**Untargeted metabolite profile of fasting human blood plasma from a Swedish middle-aged population cohort (rows 1–412 of 824)**

Fasting venous EDTA plasma was collected from adults aged 50 to 64 in a population-based Swedish cardiopulmonary cohort. Metabolites were extracted with methanol and profiled by untargeted reverse-phase and HILIC liquid chromatography–tandem mass spectrometry. The wider study linked plasma metabolites to gut microbiome composition measured by fecal metagenomic sequencing, so many detected compounds are diet- or microbe-derived.

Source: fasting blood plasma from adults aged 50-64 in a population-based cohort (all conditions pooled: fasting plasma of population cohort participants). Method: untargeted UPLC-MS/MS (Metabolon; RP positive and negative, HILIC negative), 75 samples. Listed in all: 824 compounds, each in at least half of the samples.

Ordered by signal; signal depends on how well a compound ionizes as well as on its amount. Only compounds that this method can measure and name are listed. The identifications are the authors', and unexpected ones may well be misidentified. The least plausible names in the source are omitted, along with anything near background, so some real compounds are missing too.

| rank | metabolite | found in |
| --- | --- | --- |
| 1 | Oleic acid or Vaccenic acid | 75/75 |
| 2 | Glutamine | 75/75 |
| 3 | Palmitic acid | 75/75 |
| 4 | PC 16:0_18:2 | 75/75 |
| 5 | Leucine | 75/75 |
| 6 | PC 16:0_18:1 | 75/75 |
| 7 | PC 18:0_18:2 (tentative) | 75/75 |
| 8 | Isoleucine | 75/75 |
| 9 | Stearic acid | 75/75 |
| 10 | Proline | 75/75 |
| 11 | Lysine | 75/75 |
| 12 | Creatinine | 75/75 |
| 13 | Phenylalanine | 75/75 |
| 14 | Linoleic acid | 75/75 |
| 15 | Betaine | 75/75 |
| 16 | SM 18:1;O2/24:1 or SM 18:2;O2/24:0 (tentative) | 75/75 |
| 17 | PC 16:0_20:4 | 75/75 |
| 18 | Creatine | 75/75 |
| 19 | Arginine | 75/75 |
| 20 | CAR 2:0 | 75/75 |
| 21 | PC 18:0_20:4 | 75/75 |
| 22 | Alanine | 75/75 |
| 23 | SM 34:1;O2 | 75/75 |
| 24 | LPC 16:0 | 75/75 |
| 25 | PC 16:0_20:3 (tentative) | 75/75 |
| 26 | PC 16:0_22:6 | 75/75 |
| 27 | PC 18:0_18:1 | 75/75 |
| 28 | Threonine | 75/75 |
| 29 | Ornithine | 75/75 |
| 30 | Urea | 75/75 |
| 31 | SM 18:1;O2/22:0 (tentative) | 75/75 |
| 32 | Methionine | 75/75 |
| 33 | SM 42:3;O2 (tentative) | 75/75 |
| 34 | Palmitoleic acid | 75/75 |
| 35 | Tryptophan | 75/75 |
| 36 | Glucose | 75/75 |
| 37 | SM 18:1;O2/22:1 or SM 18:2;O2/22:0 or SM 16:1;O2/24:1 (tentative) | 75/75 |
| 38 | Citric acid | 75/75 |
| 39 | Choline | 75/75 |
| 40 | Cholesterol | 75/75 |
| 41 | alpha-Tocopherol | 75/75 |
| 42 | SM 18:1;O2/24:0 | 75/75 |
| 43 | Tyrosine | 75/75 |
| 44 | Stachydrine | 75/75 |
| 45 | Myristic acid | 75/75 |
| 46 | SM 38:1;O2 (tentative) | 75/75 |
| 47 | LPC 18:0 | 75/75 |
| 48 | Glutamic acid | 75/75 |
| 49 | LPC 18:2 | 75/75 |
| 50 | Citrulline | 75/75 |
| 51 | SM 41:2;O2 (tentative) | 75/75 |
| 52 | SM 18:1;O2/23:0 (tentative) | 75/75 |
| 53 | PC 18:0_22:6 | 75/75 |
| 54 | p-Cresol sulfate | 75/75 |
| 55 | Lactic acid | 75/75 |
| 56 | SM 18:2;O2/16:0 or SM 18:1;O2/16:1 (tentative) | 75/75 |
| 57 | LPC 18:1 | 75/75 |
| 58 | PC 18:2_18:2 | 75/75 |
| 59 | Asparagine | 75/75 |
| 60 | Phosphate | 75/75 |
| 61 | SM 18:1;O2/14:0 or SM 16:1;O2/16:0 (tentative) | 75/75 |
| 62 | Serine | 75/75 |
| 63 | FA 18:3 | 75/75 |
| 64 | Glycine | 75/75 |
| 65 | 5-Aminovaleric acid betaine | 75/75 |
| 66 | Uric acid | 75/75 |
| 67 | 2-Aminobutyric acid | 75/75 |
| 68 | SM 18:1;O2/18:0 | 75/75 |
| 69 | Trigonelline | 75/75 |
| 70 | SM 39:1;O2 (tentative) | 75/75 |
| 71 | Threonic acid | 75/75 |
| 72 | PC 16:0_16:1 (tentative) | 75/75 |
| 73 | SM 33:1;O2 (tentative) | 75/75 |
| 74 | N,N,N-Trimethyl-alanylproline betaine | 75/75 |
| 75 | 1,5-Anhydroglucitol | 75/75 |
| 76 | Iminodiacetic acid | 75/75 |
| 77 | Taurine | 75/75 |
| 78 | PE P-18:0/20:4 (tentative) | 75/75 |
| 79 | SM 18:0;O2/16:0 (tentative) | 75/75 |
| 80 | Erythronic acid (tentative) | 75/75 |
| 81 | Glycerophosphocholine | 75/75 |
| 82 | Deoxycarnitine | 75/75 |
| 83 | Arachidonic acid | 75/75 |
| 84 | PC P-16:0/18:2 (tentative) | 75/75 |
| 85 | N6-Methyllysine | 75/75 |
| 86 | Trimethylamine N-oxide | 75/75 |
| 87 | Pipecolic acid | 75/75 |
| 88 | PC 16:0_16:0 | 75/75 |
| 89 | ADMA or SDMA | 75/75 |
| 90 | SM 18:1;O2/18:1 or SM 18:2;O2/18:0 | 75/75 |
| 91 | trans-4-Hydroxyproline | 75/75 |
| 92 | Hippuric acid | 75/75 |
| 93 | Retinol | 75/75 |
| 94 | Ketoleucine | 75/75 |
| 95 | Lauric acid | 75/75 |
| 96 | Docosahexaenoic acid | 75/75 |
| 97 | PE 18:0_20:4 | 75/75 |
| 98 | LPC 20:4 (tentative) | 75/75 |
| 99 | Pentadecanoic acid | 75/75 |
| 100 | SM 35:1;O2 | 75/75 |
| 101 | CAR 3:0 | 75/75 |
| 102 | PI 18:0_20:4 | 75/75 |
| 103 | Bilirubin | 75/75 |
| 104 | PE 18:0_18:2 (tentative) | 75/75 |
| 105 | FA 14:1 | 75/75 |
| 106 | FA 20:1 | 75/75 |
| 107 | PC P-16:0/18:1 (tentative) | 75/75 |
| 108 | Histidine | 75/75 |
| 109 | Sulfate (tentative) | 75/75 |
| 110 | Valine | 75/75 |
| 111 | CMPF | 75/75 |
| 112 | PC 18:1_22:6 (tentative) | 75/75 |
| 113 | SM 38:2;O2 (tentative) | 75/75 |
| 114 | 3-Methyl-2-oxovaleric acid | 75/75 |
| 115 | Dimethylglycine | 75/75 |
| 116 | N6,N6,N6-Trimethyllysine | 75/75 |
| 117 | Heptadecanoic acid | 75/75 |
| 118 | N-Methylproline | 75/75 |
| 119 | Caffeine | 75/75 |
| 120 | Cystine | 75/75 |
| 121 | PC 16:0_18:0 | 75/75 |
| 122 | PE P-16:0/20:4 (tentative) | 75/75 |
| 123 | PC P-16:0/20:4 (tentative) | 75/75 |
| 124 | Hypaphorine | 75/75 |
| 125 | SM 37:1;O2 (tentative) | 75/75 |
| 126 | N6,N6-Dimethyllysine | 75/75 |
| 127 | gamma-Glu-Gln | 75/75 |
| 128 | Piperine | 75/75 |
| 129 | Phenol sulfate | 75/75 |
| 130 | Homoarginine | 75/75 |
| 131 | 1-Methylhistidine | 75/75 |
| 132 | Glyceric acid | 75/75 |
| 133 | Aconitic acid | 75/75 |
| 134 | CAR 4:0 | 75/75 |
| 135 | Indoxyl sulfate | 75/75 |
| 136 | CAR 8:0 | 75/75 |
| 137 | Quinic acid | 75/75 |
| 138 | FA 17:1 | 75/75 |
| 139 | 2-Hydroxybutyric acid or 2-Hydroxyisobutyric acid | 75/75 |
| 140 | PE P-18:0/18:2 (tentative) | 75/75 |
| 141 | Kynurenine | 75/75 |
| 142 | cis-3,4-Methyleneheptanoylcarnitine | 75/75 |
| 143 | 2-Oxoglutaric acid | 75/75 |
| 144 | FA 20:3 | 75/75 |
| 145 | PC P-16:0/16:0 (tentative) | 75/75 |
| 146 | Androstenediol disulfate | 75/75 |
| 147 | Dehydroepiandrosterone sulfate | 75/75 |
| 148 | Phenylacetylglutamine | 75/75 |
| 149 | PC 14:0_16:0 | 75/75 |
| 150 | 2-Hydroxypalmitic acid | 75/75 |
| 151 | Theobromine | 75/75 |
| 152 | SM 18:2;O2/23:1 (tentative) | 75/75 |
| 153 | SM 36:0;O2 (tentative) | 75/75 |
| 154 | LacCer 18:1;O2/16:0 | 75/75 |
| 155 | FA 22:5 | 75/75 |
| 156 | LPC 16:1 (tentative) | 75/75 |
| 157 | CAR 10:0 | 75/75 |
| 158 | Pyroglutamic acid | 75/75 |
| 159 | SM 18:2;O2/24:2 (tentative) | 75/75 |
| 160 | N,N-Dimethylalanine | 74/75 |
| 161 | CAR 18:1 | 75/75 |
| 162 | Pyruvic acid | 75/75 |
| 163 | Carotene diol | 75/75 |
| 164 | LPC 16:0 (tentative) | 75/75 |
| 165 | FA 20:2 | 75/75 |
| 166 | CAR 14:1 (tentative) | 75/75 |
| 167 | Catechol sulfate | 75/75 |
| 168 | SM 39:2;O2 (tentative) | 75/75 |
| 169 | PE 16:0_22:6 (tentative) | 75/75 |
| 170 | EPA | 75/75 |
| 171 | 3-Hydroxybutyric acid | 75/75 |
| 172 | Malic acid | 75/75 |
| 173 | Hydroxy-CMPF (tentative) | 75/75 |
| 174 | Arachidic acid | 75/75 |
| 175 | gamma-Tocopherol or beta-Tocopherol | 75/75 |
| 176 | SM 40:3;O2 (tentative) | 75/75 |
| 177 | Pro-Hyp | 75/75 |
| 178 | 3-Aminoisobutyric acid | 75/75 |
| 179 | Uridine | 75/75 |
| 180 | PC 14:0_20:4 (tentative) | 75/75 |
| 181 | beta-Cryptoxanthin | 75/75 |
| 182 | N,N-Dimethyl-Pro-Pro | 75/75 |
| 183 | 2,3-Dihydroxybutyric acid | 75/75 |
| 184 | HexCer 18:1;O2/16:0 | 75/75 |
| 185 | beta-Alanine | 75/75 |
| 186 | SM 43:1;O2 (tentative) | 74/75 |
| 187 | PE 16:0_20:4 (tentative) | 75/75 |
| 188 | Capric acid | 75/75 |
| 189 | FA 19:1 | 75/75 |
| 190 | Sarcosine | 75/75 |
| 191 | PI 18:0_18:2 | 75/75 |
| 192 | Methionine sulfoxide | 75/75 |
| 193 | Fructoselysine | 75/75 |
| 194 | CAR 10:1 | 75/75 |
| 195 | Cer 42:3;O2 (tentative) | 74/75 |
| 196 | SM 32:2;O2 (tentative) | 75/75 |
| 197 | CAR 12:1 | 75/75 |
| 198 | Oxalic acid | 75/75 |
| 199 | PE 18:0_22:6 (tentative) | 75/75 |
| 200 | 2-Piperidone | 75/75 |
| 201 | FA 22:4 | 75/75 |
| 202 | 3-Methyl-2-oxobutanoic acid | 75/75 |
| 203 | SM 18:0;O2/22:0 (tentative) | 75/75 |
| 204 | PE 18:0_18:1 | 75/75 |
| 205 | CAR 16:0 | 75/75 |
| 206 | PE 16:0_18:2 | 75/75 |
| 207 | LPE 18:2 (tentative) | 75/75 |
| 208 | Cer 18:1;O2/16:0 | 75/75 |
| 209 | Succinic acid | 75/75 |
| 210 | Imidazolelactic acid | 75/75 |
| 211 | SM 38:0;O2 (tentative) | 75/75 |
| 212 | PE 16:0_18:1 | 75/75 |
| 213 | Aspartic acid | 75/75 |
| 214 | Cysteine | 75/75 |
| 215 | Thioproline | 75/75 |
| 216 | S-Methylcysteine sulfoxide | 75/75 |
| 217 | 4-Hydroxyphenyllactic acid | 75/75 |
| 218 | LPE 18:0 | 75/75 |
| 219 | FA 11:1 | 75/75 |
| 220 | Indolelactic acid | 75/75 |
| 221 | CAR 12:0 | 75/75 |
| 222 | PC 18:2_18:3 (tentative) | 75/75 |
| 223 | 2-Hydroxy-3-methylbutyric acid | 75/75 |
| 224 | N-Acetylisoputreanine | 75/75 |
| 225 | Theophylline | 75/75 |
| 226 | Androsterone sulfate | 75/75 |
| 227 | SM 18:2;O2/18:1 (tentative) | 75/75 |
| 228 | LPE 20:4 (tentative) | 75/75 |
| 229 | Carnitine | 75/75 |
| 230 | N1-Methyl-2-pyridone-5-carboxamide | 75/75 |
| 231 | DG 18:1_18:2 | 74/75 |
| 232 | 4-Methylcatechol sulfate | 75/75 |
| 233 | PE P-18:0/18:1 | 75/75 |
| 234 | Ribonic acid | 74/75 |
| 235 | MG 18:1 | 75/75 |
| 236 | LPE 16:0 | 75/75 |
| 237 | Arabonic acid or Xylonic acid | 75/75 |
| 238 | 2-Hydroxystearic acid | 75/75 |
| 239 | N-Acetylalanine | 75/75 |
| 240 | SM 18:0;O2/14:0 (tentative) | 75/75 |
| 241 | Pseudouridine | 75/75 |
| 242 | N-Acetylserine | 75/75 |
| 243 | Gluconic acid | 75/75 |
| 244 | Homostachydrine (tentative) | 75/75 |
| 245 | Acetylglycine | 75/75 |
| 246 | LPE 18:1 | 75/75 |
| 247 | MG 16:0 | 72/75 |
| 248 | CAR 5:0 | 75/75 |
| 249 | 2,6-Dihydroxybenzoic acid | 75/75 |
| 250 | FA 12:1 | 75/75 |
| 251 | CAR 5:0;DC | 75/75 |
| 252 | FA 22:1 | 75/75 |
| 253 | Indole-3-carboxaldehyde | 75/75 |
| 254 | Glycerol | 75/75 |
| 255 | LacCer 18:1;O2/24:1 (tentative) | 75/75 |
| 256 | PE P-16:0/18:1 (tentative) | 75/75 |
| 257 | 7-Methylguanine | 75/75 |
| 258 | PE 18:1_20:4 (tentative) | 70/75 |
| 259 | LPC P-16:0 (tentative) | 75/75 |
| 260 | gamma-Glu-Gly | 75/75 |
| 261 | 4-Acetamidobutanoic acid | 75/75 |
| 262 | CAR 18:2 (tentative) | 75/75 |
| 263 | PE 18:1_18:2 (tentative) | 71/75 |
| 264 | Pi-Methylimidazoleacetic acid | 75/75 |
| 265 | 3-Hydroxystachydrine (tentative) | 61/75 |
| 266 | FA 12:1 (tentative) | 75/75 |
| 267 | 3-Hydroxyisobutyric acid | 72/75 |
| 268 | FA 14:2 (tentative) | 75/75 |
| 269 | Lyxonic acid | 73/75 |
| 270 | CAR 18:0 | 75/75 |
| 271 | 1-Methyladenosine | 75/75 |
| 272 | Cer 18:1;O2/18:0 (tentative) | 75/75 |
| 273 | 5-Acetylamino-6-amino-3-methyluracil | 75/75 |
| 274 | 1-Methylnicotinamide | 75/75 |
| 275 | LPC 18:3 (tentative) | 75/75 |
| 276 | Octadecenedioic acid | 75/75 |
| 277 | Glycochenodeoxycholic acid | 75/75 |
| 278 | FA 16:2 | 75/75 |
| 279 | CAR 4:0;OH | 75/75 |
| 280 | Palmitoylcholine | 72/75 |
| 281 | gamma-Glu-Lys | 75/75 |
| 282 | PS 18:0_18:1 | 75/75 |
| 283 | myo-Inositol | 75/75 |
| 284 | Urocanic acid | 75/75 |
| 285 | N-Acetylarginine | 75/75 |
| 286 | Ethylmalonic acid | 75/75 |
| 287 | PI 18:0_18:1 (tentative) | 69/75 |
| 288 | LPI 20:4 (tentative) | 75/75 |
| 289 | PE P-16:0/18:2 (tentative) | 75/75 |
| 290 | PI 16:0_18:1 (tentative) | 74/75 |
| 291 | CAR 10:0;OH | 75/75 |
| 292 | Deoxycholic acid | 67/75 |
| 293 | N-Methylpipecolic acid | 74/75 |
| 294 | Cysteine-glutathione disulfide | 75/75 |
| 295 | Allantoin | 75/75 |
| 296 | SM 18:1;O2/16:0;O (tentative) | 75/75 |
| 297 | SM 31:1;O2 (tentative) | 75/75 |
| 298 | Mannose | 75/75 |
| 299 | Linoleoylcholine (tentative) | 72/75 |
| 300 | Phosphocholine | 75/75 |
| 301 | CAR 11:1 | 75/75 |
| 302 | Glycocholenic acid sulfate (tentative) | 75/75 |
| 303 | Mannonic acid (tentative) | 75/75 |
| 304 | 1-Methyl-5-imidazolelactic acid | 75/75 |
| 305 | Epiandrosterone sulfate | 75/75 |
| 306 | Glycerophosphoethanolamine | 75/75 |
| 307 | MG 18:2 | 75/75 |
| 308 | 4-Vinylphenol sulfate | 75/75 |
| 309 | 2-Methylserine | 73/75 |
| 310 | Caprylic acid | 74/75 |
| 311 | S1P | 75/75 |
| 312 | CAR 16:1 (tentative) | 75/75 |
| 313 | HexCer 18:2;O2/22:0 (tentative) | 74/75 |
| 314 | Nicotinamide | 74/75 |
| 315 | LPI 18:0 | 75/75 |
| 316 | Sulfolithocholylglycine (tentative) | 75/75 |
| 317 | PC P-16:0/16:1 (tentative) | 75/75 |
| 318 | FA 10:1 (tentative) | 75/75 |
| 319 | Nonadecanoic acid | 75/75 |
| 320 | Xanthine | 75/75 |
| 321 | Indole-3-propionic acid | 75/75 |
| 322 | Stearidonic acid | 75/75 |
| 323 | CAR 14:0 | 75/75 |
| 324 | 1-Methyl-4-imidazoleacetic acid | 75/75 |
| 325 | CAR 6:0 | 75/75 |
| 326 | Pregnenediol sulfate (tentative) | 75/75 |
| 327 | N-Acetylthreonine | 75/75 |
| 328 | 3-Methylhistidine | 75/75 |
| 329 | CAR 8:0;OH | 75/75 |
| 330 | Pantothenic acid | 75/75 |
| 331 | Ergothioneine | 75/75 |
| 332 | 5alpha-Androstane-3beta,17beta-diol disulfate | 75/75 |
| 333 | Bilirubin (tentative) | 75/75 |
| 334 | Cer 40:2;O2 (tentative) | 69/75 |
| 335 | Paraxanthine | 75/75 |
| 336 | N-Acetylputrescine | 75/75 |
| 337 | Gulonic acid (tentative) | 64/75 |
| 338 | Oleoylcholine | 72/75 |
| 339 | 1-Methylxanthine | 75/75 |
| 340 | 3-Hydroxy-3-methylglutaric acid | 75/75 |
| 341 | Hypoxanthine | 75/75 |
| 342 | 2-Oxoglutaramic acid (tentative) | 75/75 |
| 343 | 3-Hydroxymyristic acid | 75/75 |
| 344 | 7alpha-Hydroxy-3-oxo-4-cholestenoic acid | 75/75 |
| 345 | 3-Hydroxyisovalerylcarnitine | 75/75 |
| 346 | Indole-3-acetic acid | 75/75 |
| 347 | SM 33:2;O2 (tentative) | 75/75 |
| 348 | Pregnenetriol disulfate (tentative) | 75/75 |
| 349 | PC 16:1_18:3 (tentative) | 73/75 |
| 350 | 3-Methylxanthine | 75/75 |
| 351 | N-Acetylcarnosine | 71/75 |
| 352 | Cys-Gly | 75/75 |
| 353 | CAR 26:0 (tentative) | 75/75 |
| 354 | Dihydrouridine | 75/75 |
| 355 | HexCer 18:1;O2/24:1;OH (tentative) | 69/75 |
| 356 | Phenyllactic acid | 75/75 |
| 357 | Ascorbic acid 3-sulfate (tentative) | 75/75 |
| 358 | PS 18:0_20:4 | 51/75 |
| 359 | 1-Methyluric acid | 75/75 |
| 360 | 1-Ribosylimidazoleacetic acid (tentative) | 75/75 |
| 361 | Guaiacol sulfate | 75/75 |
| 362 | Stearoylcholine (tentative) | 72/75 |
| 363 | 2-Oxoarginine (tentative) | 75/75 |
| 364 | gamma-Glu-Thr | 75/75 |
| 365 | Tartronic acid | 72/75 |
| 366 | N-Acetyltheanine | 75/75 |
| 367 | Ascorbic acid 2-sulfate | 75/75 |
| 368 | 2-O-Methylascorbic acid | 75/75 |
| 369 | 4-Pyridoxic acid | 75/75 |
| 370 | Fructose | 75/75 |
| 371 | Hydrocinnamic acid | 73/75 |
| 372 | N-Acetylaspartic acid | 75/75 |
| 373 | 3-Hydroxypyridine sulfate | 75/75 |
| 374 | 4-Ethylphenyl sulfate | 75/75 |
| 375 | Chenodeoxycholic acid | 58/75 |
| 376 | Arachidonoylcholine | 72/75 |
| 377 | HexCer 18:1;O2/18:0 | 75/75 |
| 378 | 1,7-Dimethyluric acid | 75/75 |
| 379 | Cinnamoylglycine | 74/75 |
| 380 | Cysteinylglycine disulfide | 75/75 |
| 381 | LPI 18:1 | 75/75 |
| 382 | 2,3-Dihydroxy-5-methylthio-4-pentenoic acid (tentative) | 75/75 |
| 383 | 3-Hydroxydodecanoic acid | 75/75 |
| 384 | FA 12:2 (tentative) | 75/75 |
| 385 | LPI 18:2 (tentative) | 75/75 |
| 386 | LPE P-18:0 (tentative) | 75/75 |
| 387 | Pregnenetriol sulfate (tentative) | 75/75 |
| 388 | Androstenediol monosulfate | 75/75 |
| 389 | 2-Aminophenol sulfate | 75/75 |
| 390 | N-Acetylneuraminic acid | 75/75 |
| 391 | Mannitol or Sorbitol | 75/75 |
| 392 | Biliverdin | 75/75 |
| 393 | 7-Methylxanthine | 75/75 |
| 394 | 5-Hydroxylysine | 75/75 |
| 395 | SM 38:3;O2 (tentative) | 75/75 |
| 396 | Glycodeoxycholic acid | 54/75 |
| 397 | 3-Hydroxyhippuric acid | 75/75 |
| 398 | Hydroxytrimethyllysine (tentative) | 74/75 |
| 399 | 1-Pyrroline-5-carboxylic acid | 74/75 |
| 400 | 2-Hydroxydecanoic acid | 75/75 |
| 401 | 3-Hydroxydecanoic acid | 75/75 |
| 402 | 4-Hydroxy-2-oxoglutaric acid | 75/75 |
| 403 | N2-Acetyl-N6,N6-dimethyllysine | 72/75 |
| 404 | N-Formylmethionine | 75/75 |
| 405 | 5'-Methylthioadenosine | 75/75 |
| 406 | CAR 24:0 (tentative) | 75/75 |
| 407 | 3-Hydroxybutyrylglycine (tentative) | 75/75 |
| 408 | Methionine sulfone | 75/75 |
| 409 | 2'-O-Methylcytidine | 72/75 |
| 410 | LPE 18:0 (tentative) | 74/75 |
| 411 | Perfluorooctanesulfonic acid | 74/75 |
| 412 | DG 18:1_20:4 (tentative) | 71/75 |

Free fatty acids such as oleic and palmitic acid, amino acids including glutamine, leucine and proline, and abundant phosphatidylcholine and sphingomyelin species lead the list, as expected for plasma. Gut microbial co-metabolites such as p-cresol sulfate, indoxyl sulfate, hippuric acid and phenylacetylglutamine are also detected, alongside dietary markers like stachydrine, trigonelline, caffeine and quinic acid.